**PC 16:0_20:1**

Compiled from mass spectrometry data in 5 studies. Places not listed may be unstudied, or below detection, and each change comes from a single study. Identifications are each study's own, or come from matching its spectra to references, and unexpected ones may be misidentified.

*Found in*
* HCT116 cells (Homo sapiens); 1 study
* breast cancer cell lines (Homo sapiens); 1 study
* milk (Mus musculus); 1 study
* backfat (Sus scrofa); 1 study

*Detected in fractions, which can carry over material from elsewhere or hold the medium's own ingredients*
* retina, photoreceptor outer segments (Danio rerio); 1 study